# LPC O-18:2

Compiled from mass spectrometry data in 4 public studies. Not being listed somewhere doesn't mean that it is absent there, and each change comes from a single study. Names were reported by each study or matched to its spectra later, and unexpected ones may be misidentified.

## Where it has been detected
blood serum (Homo sapiens)  2 studies
colon (Macaca fascicularis)  1 study
feces (Mus musculus)  1 study